Polar metabolites of normal right colon tissue from colorectal cancer patients (HILIC, negative ion mode)

Normal right-sided colon tissue was collected beside right-sided colorectal adenocarcinomas, both tubular and mucinous, at surgery. Polar metabolites were extracted in aqueous methanol, separated by hydrophilic interaction chromatography and measured by high-resolution mass spectrometry in negative ion mode.

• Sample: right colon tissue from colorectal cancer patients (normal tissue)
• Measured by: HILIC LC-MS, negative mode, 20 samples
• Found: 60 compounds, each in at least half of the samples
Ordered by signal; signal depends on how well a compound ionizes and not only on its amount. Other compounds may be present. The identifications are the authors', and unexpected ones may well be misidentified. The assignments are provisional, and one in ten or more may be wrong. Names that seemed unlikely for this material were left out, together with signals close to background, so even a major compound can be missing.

Taurine; Glucose; Glutathione; Aspartic acid; Succinic acid; Proline; Leucine; N-Acetylneuraminic acid; UMP; Glycerophosphoglycerol; Pantothenic acid.
Serine; Glu-Ser; N-Acetylglutamic acid; Xylulose 5-phosphate; 2-Oxoglutaric acid; Cystine; S-Adenosylhomocysteine; Lauric acid; UDP-N-acetylglucosamine; Asp-Val; Uracil.
Asp-Ala; CMP; Glu-Gly; Pseudouridine; Succinyladenosine; LPA 18:1; 2-Hydroxybutyric acid; Arginine; FA 20:2; N-Acetylmethionine; Nicotinamide.
Glu-Pro; LPE 18:0; Methionine; CMP-N-acetylneuraminic acid; gamma-Glu-Asp; Orotic acid; Hydroxyisocaproic acid; LPG 18:1; cis-Aconitic acid; Deoxyinosine; GMP.
3-Phosphoglyceric acid; N-Formylmethionine; Glucose 6-phosphate; LPI 18:0; 2-Phosphoglyceric acid; Glyceric acid; Indolelactic acid; LPI 18:1; Fructose 6-phosphate; LPI 20:4; Sedoheptulose 7-phosphate.
Xanthosine; LPI 16:0; Mannose 6-phosphate; LPI 18:2; S-Cysteinosuccinic acid.

Taurine, glucose and glutathione lead the list. Aspartate, succinate, proline and leucine follow. Most sugar phosphates and the lysophosphatidylinositols sit near the bottom of the detected range.